TG 16:1_33:1

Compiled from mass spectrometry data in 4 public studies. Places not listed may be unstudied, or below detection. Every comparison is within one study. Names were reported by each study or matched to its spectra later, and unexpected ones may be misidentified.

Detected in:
- blood serum (Homo sapiens); 1 study
- blood plasma (Homo sapiens); 1 study
- breast cancer cell lines (Homo sapiens); 1 study
- EO771 cells (Mus musculus); 1 study

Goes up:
- palmitoleic acid (5 µM, 2 days) vs DMSO, in mouse EO771 breast cancer cells: 4.9-fold (n=3)